Metabolite differences between outdoor-grown and phytotron-grown blackcurrant berries (cv. Narve Viking), negative ion mode

Blackcurrant plants in pots were either grown outdoors under ambient summer conditions or kept in a glass-covered phytotron at constant 18 °C under natural long days during the last three weeks of berry ripening. Outdoor plants experienced fluctuating temperature and unfiltered sunlight, so the comparison combines several environmental differences. Ripe berries were profiled by untargeted liquid chromatography–mass spectrometry in negative ion mode, with putative annotations.

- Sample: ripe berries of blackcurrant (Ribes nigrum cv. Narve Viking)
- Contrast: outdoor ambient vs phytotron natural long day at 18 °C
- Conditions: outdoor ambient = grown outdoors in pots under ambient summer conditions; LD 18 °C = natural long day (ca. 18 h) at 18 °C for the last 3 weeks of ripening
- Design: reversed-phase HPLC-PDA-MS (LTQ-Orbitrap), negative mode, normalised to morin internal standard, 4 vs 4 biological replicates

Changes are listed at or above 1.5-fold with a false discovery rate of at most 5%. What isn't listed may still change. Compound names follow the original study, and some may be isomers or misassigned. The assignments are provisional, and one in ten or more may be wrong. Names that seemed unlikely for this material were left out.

Of 43 compounds tested, 4 were higher and none lower in “outdoor ambient” than in “LD 18 °C”.

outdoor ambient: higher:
Metabolite	Factor	Same direction in	q
Cyanidin coumaroyl glucoside	2.3×	4/4	6e-06
Myricetin	1.6×	4/4	0.009
Uridine	1.6×	4/4	0.009
Hydroxybenzoic acid glucoside	1.5×	4/4	0.01

The differences detected are all increases outdoors, led by the acylated anthocyanin cyanidin coumaroyl glucoside, together with myricetin and a hydroxybenzoic acid glucoside. Uridine is also higher, but it is similarly high in several other phytotron groups, so its difference partly reflects a low level at 18 °C under long days.